**TG 54:6**

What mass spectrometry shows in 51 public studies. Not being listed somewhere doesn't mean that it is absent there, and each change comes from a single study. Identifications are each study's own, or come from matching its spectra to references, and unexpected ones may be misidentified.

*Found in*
• blood plasma (Homo sapiens): 9 studies
• blood serum (Homo sapiens): 5 studies
• liver (Mus musculus): 3 studies
• whole body (Anopheles coluzzii with Plasmodium falciparum): 1 study
• seedling (Arabidopsis thaliana): 1 study
• young adult (Caenorhabditis elegans): 1 study
• adult (Caenorhabditis elegans): 1 study
• cultured cells (Chaetoceros tenuissimus): 1 study
• seed (Chenopodium album): 1 study
• seed (Chenopodium formosanum): 1 study
• seed (Chenopodium quinoa): 1 study
• blood plasma (Gadus morhua): 1 study
• blood (Homo sapiens): 1 study
• Huh7 cells (Homo sapiens): 1 study
• HEK293T cells (Homo sapiens): 1 study
• skeletal muscle (Homo sapiens): 1 study
• heart left ventricle (Homo sapiens): 1 study
• breast cancer cell lines (Homo sapiens): 1 study
• neuroblastoma PDX-derived organoid cells (Homo sapiens): 1 study
• urine (Homo sapiens): 1 study
• breast milk (Homo sapiens): 1 study
• SH-SY5Y cells (Homo sapiens): 1 study
• esophageal squamous cell carcinoma cells (Homo sapiens): 1 study
• OVCAR-8 cells (Homo sapiens): 1 study
• monocyte-derived macrophages (Homo sapiens with Mycobacterium tuberculosis): 1 study
• gastrocnemius muscle (Mus musculus): 1 study
• C2C12 cells (Mus musculus): 1 study
• heart (Mus musculus): 1 study
• inner ear (Mus musculus): 1 study
• blood plasma (Mus musculus): 1 study
• brown adipose tissue (Mus musculus): 1 study
• bone marrow-derived megakaryocytes (Mus musculus): 1 study
• cerebral cortex (Mus musculus): 1 study
• ovary (Mytilus edulis): 1 study
• testis (Mytilus edulis): 1 study
• left ventricle (Papio anubis): 1 study
• liver (Rattus norvegicus): 1 study
• leaf (Solanum lycopersicum): 1 study
• fruit pericarp (Solanum lycopersicum): 1 study
• leaf (Zea mays): 1 study
• ocean water column (microbial community): 1 study

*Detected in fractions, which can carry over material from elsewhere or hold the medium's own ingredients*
• liver, microsomes (Gadus morhua): 1 study
• Huh7 cells, Golgi apparatus (Homo sapiens): 1 study
• blood plasma, very-low-density lipoproteins (Homo sapiens): 1 study
• brain, synaptic junctions (Mus musculus): 1 study
• brain, crude synaptosomal fraction (Rattus norvegicus): 1 study
• brain, synaptosomes (Rattus norvegicus): 1 study
• brain, synaptic junctions (Rattus norvegicus): 1 study

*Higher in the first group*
• high-fat diet vs chow, wild type [blood plasma of male C57BL/6J background mice]: 2.3× (n=9)
• high-fat diet vs chow, ob/ob [blood plasma of male C57BL/6J background mice]: 2.5× (n=7)
• day 7 vs day 1 of megakaryocyte differentiation [megakaryocytes differentiated in culture with thrombopoietin from bone marrow cells of C57BL/6J mice]: 3.4× (n=3)
• Taz knockout vs wild type, both on control chow [heart of mice]: 2.4× (n=6)
• hepatocyte PGC-1α4 overexpression vs Alb-Cre control, females on MASLD diet [liver of female mice fed a high-fat, high-fructose, cholesterol-rich diet]: 2.7× (n=10)
• day 7 thrombopoietin culture vs freshly isolated day 0 [megakaryocytes from bone marrow of C57BL/6J mice]: 4.5× (n=3)

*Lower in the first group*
• ob/ob vs wild type, both on chow diet [blood plasma of male C57BL/6J background mice]: 1.7× (n=7)
• ob/ob vs wild type, both on high-fat diet [blood plasma of male C57BL/6J background mice]: 1.6× (n=9)
• A769662 (8 h) vs DMSO [SV40 large T-immortalized mouse embryonic fibroblasts]: 3× (n=3)
• A769662 plus erastin vs erastin alone (8 h) [SV40 large T-immortalized mouse embryonic fibroblasts]: 2.3× (n=3)
• TOFA (8 h) vs DMSO [SV40 large T-immortalized mouse embryonic fibroblasts]: 4.9× (n=3)
• TOFA plus erastin vs erastin alone (8 h) [SV40 large T-immortalized mouse embryonic fibroblasts]: 6.9× (n=3)
• OPC-163493 2 mg/kg/day (2 weeks) vs vehicle, both on a high-fat diet [liver of high-fat-diet-fed Sprague Dawley rats]: 2.1× (n=18)
• OPC-163493 4 mg/kg/day (2 weeks) vs vehicle, both on a high-fat diet [liver of high-fat-diet-fed Sprague Dawley rats]: 2.1× (n=18)
• MMD re-expression vs empty vector, both in MMD knockout [human OVCAR-8 ovarian carcinoma cells]: 1.6× (n=3)

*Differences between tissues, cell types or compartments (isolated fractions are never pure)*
• ovary vs testis [Mytilus edulis]: 3.9× higher (n=43)